**Glu-Glu**

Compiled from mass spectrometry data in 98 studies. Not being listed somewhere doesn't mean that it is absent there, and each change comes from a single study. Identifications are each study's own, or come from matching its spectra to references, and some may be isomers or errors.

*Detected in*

- feces (Homo sapiens): 13 studies
- feces (Mus musculus): 7 studies
- liver (Mus musculus): 4 studies
- colon (Mus musculus): 4 studies
- cecal contents (Mus musculus): 4 studies
- blood serum (Mus musculus): 3 studies
- brain (Mus musculus): 2 studies
- cecal contents (Rattus norvegicus): 2 studies
- liver (Rattus norvegicus): 2 studies
- intestinal contents (Acrossocheilus fasciatus): 1 study
- salivary gland (Aedes aegypti): 1 study
- embryo (Anopheles gambiae): 1 study
- hindgut (Apis mellifera): 1 study
- liver (Aquarana catesbeiana): 1 study
- whole plant (Arabidopsis thaliana): 1 study
- cultured cells (Bacillus siamensis): 1 study
- liver (Bos grunniens): 1 study
- rumen fluid (Bos grunniens): 1 study
- rumen fluid (Bos taurus): 1 study
- leaf (Camellia sinensis): 1 study
- ovary (Canis lupus familiaris): 1 study
- rumen fluid (Capra hircus): 1 study
- rectal contents (Capra hircus): 1 study
- ovary (Capra hircus): 1 study
- uterus (Capra hircus): 1 study
- seed (Chenopodium album): 1 study
- seed (Chenopodium formosanum): 1 study
- seed (Chenopodium quinoa): 1 study
- cultured cells (Chromochloris zofingiensis): 1 study
- intestinal contents (Cyprinus carpio): 1 study
- bulbil (Dioscorea polystachya): 1 study
- head (Drosophila melanogaster): 1 study
- hepatopancreas (Eriocheir sinensis): 1 study
- cecal contents (Gallus gallus): 1 study
- root (Glycine max): 1 study
- seed (Glycine max): 1 study
- stem (Glycine max): 1 study
- cultured cells (Hannaella zeae): 1 study
- bronchoalveolar lavage fluid (Homo sapiens with Mycoplasma pneumoniae): 1 study
- vagina (Homo sapiens): 1 study
- A549 cells (Homo sapiens): 1 study
- saliva (Homo sapiens): 1 study
- Hep3B cells (Homo sapiens): 1 study
- synovial fluid (Homo sapiens): 1 study
- intestinal contents (Micropterus salmoides): 1 study
- glioblastoma (Mus musculus): 1 study
- heart (Mus musculus): 1 study
- femur (Mus musculus): 1 study
- heart left ventricle (Mus musculus): 1 study
- hepatocellular carcinoma (Mus musculus): 1 study
- jejunum (Mus musculus): 1 study
- hippocampus (Mus musculus): 1 study
- MSIE cells (Mus musculus): 1 study
- gastrocnemius muscle (Mus musculus): 1 study
- liver tumor (Mus musculus): 1 study
- blood plasma (Mus musculus): 1 study
- gut contents (Mus musculus): 1 study
- kidney (Mus musculus): 1 study
- leaf (Nicotiana tabacum): 1 study
- blood serum (Oreochromis niloticus): 1 study
- abdominal aorta (Oryctolagus cuniculus): 1 study
- feces (Panthera tigris altaica): 1 study
- rhizome (Paris polyphylla): 1 study
- root (Prunus mume with Prunus persica): 1 study
- root (Prunus mume): 1 study
- colon (Rattus norvegicus): 1 study
- feces (Rattus norvegicus): 1 study
- liver (Silurus meridionalis): 1 study
- intestinal contents (Siniperca chuatsi): 1 study
- feces (Sus scrofa): 1 study
- longissimus dorsi muscle (Sus scrofa): 1 study
- ileum (Sus scrofa): 1 study
- fermented mung bean sour liquid (microbial community with Vigna radiata): 1 study

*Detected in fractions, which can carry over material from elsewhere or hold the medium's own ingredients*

- cultured cells, culture medium (Akkermansia muciniphila): 1 study
- cultured cells, culture medium (Enterococcus faecium): 1 study
- cultured cells, culture medium (Pseudarthrobacter oxydans): 1 study

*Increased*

- hyperinsulinaemic androgen excess vs healthy [blood serum of adolescent girls]: 1.6× (n=12)
- maturation stage (about 175-180 days) vs expansion stage (115 days) [bulbils of field-grown Tiegun yam (Dioscorea polystachya)]: 1.7× (n=6)
- myocardial ischemia-reperfusion (infarct border zone) vs sham [left ventricular myocardium of male C57BL/6J mice]: 2.8× (n=8)
- high-fat diet vs control diet [intestinal contents of largemouth bass (Micropterus salmoides)]: 2.8× (n=6)
- Prunus mume rootstock vs Prunus persica rootstock [root graft interface of Prunus mume 'Longyan' grafted plants]: 2.4× (n=6)

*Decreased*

- maternal AgTL2 knockdown vs dsGFP control, embryos at 36-38 h after laying [embryos laid by blood-fed Anopheles gambiae females]: 2.8× (n=3)
- 22-24 h vs 4-6 h after laying, dsGFP control embryos [embryos laid by blood-fed Anopheles gambiae females]: 11× (n=3)
- 36-38 h vs 4-6 h after laying, dsGFP control embryos [embryos laid by blood-fed Anopheles gambiae females]: 6.2× (n=3)
- dietary Cetobacterium somerae LY-01 vs none, both on a high-fat diet [intestinal contents of largemouth bass (Micropterus salmoides)]: 2.4× (n=6)